# Liver metabolites of high-fat-fed rats given Pediococcus acidilactici YH-15 for a short period versus high-fat diet alone

Rats fed a high-fat diet either received the lactic acid bacterium Pediococcus acidilactici YH-15, a candidate probiotic, over a short intervention period or received no bacteria. Polar metabolites were extracted from the liver and profiled by untargeted hydrophilic-interaction LC-MS in negative ion mode. Gut bacteria reshape the bile acid pool, for example by removing the taurine or glycine from conjugated bile acids, and rodents, unlike humans, make muricholic acids in the liver.

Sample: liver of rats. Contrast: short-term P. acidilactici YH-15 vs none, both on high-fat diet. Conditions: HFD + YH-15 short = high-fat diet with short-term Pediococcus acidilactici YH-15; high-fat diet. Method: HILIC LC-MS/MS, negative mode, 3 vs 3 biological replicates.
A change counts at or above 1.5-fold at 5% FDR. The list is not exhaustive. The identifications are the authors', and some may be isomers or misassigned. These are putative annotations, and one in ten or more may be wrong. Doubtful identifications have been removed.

Of 184 compounds tested, 1 was higher and none lower in “HFD + YH-15 short” than in “high-fat diet”.

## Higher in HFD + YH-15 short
Tauro-beta-muricholic acid: 6.7×.

Tauro-beta-muricholic acid, a taurine-conjugated rodent bile acid, was higher with the probiotic. Rats on a normal diet, with or without the bacterium, had levels closer to the probiotic-treated group than to the high-fat-only group, so the difference mainly reflects a low level under high-fat feeding alone.